## 3-Hydroxyhippuric acid sulfate

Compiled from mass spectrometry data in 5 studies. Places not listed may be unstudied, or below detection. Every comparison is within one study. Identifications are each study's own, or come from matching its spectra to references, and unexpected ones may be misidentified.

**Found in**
urine (Homo sapiens); 2 studies
blood plasma (Homo sapiens); 2 studies
meconium (Homo sapiens); 1 study

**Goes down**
ultra-processed diet vs unprocessed diet (2 weeks each, crossover) — urine (spot and 24-h) of adults in an inpatient feeding trial — 2.9-fold (n=20)